Intracellular metabolite changes in regressed residual versus never-induced mouse mammary organoids

Organoids from mice with doxycycline-inducible MYC and Neu (HER2) transgenes were induced to form tumor-like structures. Doxycycline was then withdrawn, silencing the oncogenes and leaving a regressed, non-proliferating residual population that models minimal residual disease. These residual organoids were compared with organoids that were never induced, using targeted GC-MS of intracellular central carbon metabolites.

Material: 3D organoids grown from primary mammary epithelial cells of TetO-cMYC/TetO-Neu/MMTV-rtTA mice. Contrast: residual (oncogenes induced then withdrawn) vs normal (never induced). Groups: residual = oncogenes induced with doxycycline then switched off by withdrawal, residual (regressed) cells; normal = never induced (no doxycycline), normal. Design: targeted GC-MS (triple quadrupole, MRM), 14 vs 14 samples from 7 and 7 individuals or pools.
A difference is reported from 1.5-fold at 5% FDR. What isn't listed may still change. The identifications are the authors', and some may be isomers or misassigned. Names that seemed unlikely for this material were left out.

Of 53 compounds tested, 6 were higher and 5 lower in “residual” than in “normal”.

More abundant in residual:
- Uracil: 11x
- Succinic acid: 4.6x
- Histidine: 2.6x
- beta-Alanine: 1.9x
- Proline: 1.8x
- Isoleucine: 1.7x

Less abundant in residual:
- Glucose: 4.9x
- Taurine: 3.9x
- Aspartic acid: 2.9x
- myo-Inositol: 2x
- Putrescine: 1.6x

Although the oncogenes are switched off in residual cells, uracil and succinic acid remain strongly elevated, by 11.0-fold and 4.6-fold. Intracellular glucose, taurine and aspartic acid are lower. The rises in uracil and succinic acid and the falls in glucose and taurine are shared with the induced tumor state. The 14 replicates per group are repeat samples from only 7 mice each.